Title: Positive-mode LC-MS metabolites in soybean rhizosphere soil inoculated with Nigrospora oryzae

Soil adhering to the roots of flowering soybean plants grown with the fungus Nigrospora oryzae was collected by washing with phosphate-buffered saline. The study asks how fungal partners, including arbuscular mycorrhizal fungi, change rhizosphere microbial communities and metabolism. Extracts were analysed by reverse-phase liquid chromatography–mass spectrometry in positive ion mode.

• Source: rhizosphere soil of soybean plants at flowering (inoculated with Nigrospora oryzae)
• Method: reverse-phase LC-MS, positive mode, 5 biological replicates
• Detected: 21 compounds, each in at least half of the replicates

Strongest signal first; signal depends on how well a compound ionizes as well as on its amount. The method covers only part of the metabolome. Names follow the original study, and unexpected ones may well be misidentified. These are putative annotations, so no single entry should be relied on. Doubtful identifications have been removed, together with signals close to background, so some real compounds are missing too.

Trehalose; Stachyose; Mannitol; Glycerophosphocholine; Isoleucine; 6''-Malonylgenistin; Xylose; Cytidine; Deoxyguanosine; Soyasaponin A3.
6''-O-Malonylglycitin: found in 4 of 5; Guanosine; Cytosine; Thymidine; 1-Methylguanosine; 13-HODE; Arginine; Aspartic acid; Methionine; Thymine.
Xanthosine: found in 3 of 5.

Trehalose dominates, followed at a distance by stachyose and mannitol. Trehalose and mannitol are storage carbohydrates typical of fungi and other microbes, whereas stachyose is a soybean oligosaccharide. Root-derived soybean compounds are also detected, including the malonylated isoflavone glycosides of genistein and glycitein and soyasaponin A3.